Thymidine 3'-monophosphate

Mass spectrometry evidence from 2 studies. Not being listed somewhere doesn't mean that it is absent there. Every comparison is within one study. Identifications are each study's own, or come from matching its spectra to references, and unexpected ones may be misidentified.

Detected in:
ISE6 cells (Ixodes scapularis) — 1 study
ISE6 cells (Ixodes scapularis with Anaplasma phagocytophilum) — 1 study
ISE6 cells (Ixodes scapularis with Borrelia burgdorferi) — 1 study
ISE6 cells (Ixodes scapularis with Rickettsia buchneri) — 1 study
MSIE cells (Mus musculus) — 1 study

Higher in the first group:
2 mM butyrate (2 days) vs untreated, in immortalized mouse small intestinal epithelial (MSIE) cells: 1.7x (n=4)